Title: Salt stress response of shoot polar metabolites in Lotus uliginosus

Lotus uliginosus (greater bird's-foot trefoil) is a forage legume of wet, non-saline soils. Plants in soil were watered with nutrient solution whose NaCl concentration was raised to 50, 100 and then 150 mM in 4-day steps from day 8; controls received no salt. After 32 days, pooled whole shoots were extracted, and the polar fraction was measured by GC-TOF-MS.

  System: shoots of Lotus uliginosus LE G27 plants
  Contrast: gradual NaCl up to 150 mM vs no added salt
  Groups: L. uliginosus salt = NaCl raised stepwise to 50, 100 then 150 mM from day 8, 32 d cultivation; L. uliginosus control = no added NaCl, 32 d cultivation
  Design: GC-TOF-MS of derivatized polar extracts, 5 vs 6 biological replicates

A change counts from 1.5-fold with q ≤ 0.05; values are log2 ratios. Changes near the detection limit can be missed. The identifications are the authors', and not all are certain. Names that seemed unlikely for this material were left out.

Of 39 compounds compared, 6 were higher and 16 lower in “L. uliginosus salt” than in “L. uliginosus control”.

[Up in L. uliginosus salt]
  Pinitol  +3.9, 5/5 agree
  4-O-Methyl-myo-inositol  +1.9, 5/5 agree
  Serine  +1.3, 5/5 agree
  Glycerophosphoglycerol  +1.3, 5/5 agree
  Sucrose  +1.0, 5/5 agree
  Glucaric acid  +0.9, 5/5 agree

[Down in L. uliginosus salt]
  Malonic acid  -5.6, 5/5 agree
  Fumaric acid  -2.5, 5/5 agree
  Succinic acid  -2.1, 5/5 agree
  beta-Alanine  -2.1, 5/5 agree
  Glutamic acid  -2.0, 5/5 agree
  2-Isopropylmalic acid  -1.9, 5/5 agree
  Glycine  -1.4, 4/4 agree
  Galactinol  -1.3, 5/5 agree
  Orotic acid  -1.3, 5/5 agree
  Alanine  -1.2, 5/5 agree
  Glyceric acid  -1.1, 5/5 agree
  4-Hydroxybenzoic acid  -1.1, 5/5 agree
  Gluconolactone  -0.8, 5/5 agree
  Citramalic acid  -0.8, 5/5 agree
  Phosphate  -0.8, 5/5 agree
  Catechin  -0.7, 5/5 agree

Pinitol, a methylated inositol that serves as a compatible solute, rises most strongly, together with ononitol, serine and sucrose. Decreases are more numerous than increases and are led by malonic acid. Other organic acids (fumaric, succinic, citramalic), amino acids such as glutamic acid, beta-alanine, glycine and alanine, and the raffinose-pathway sugar galactinol also fall.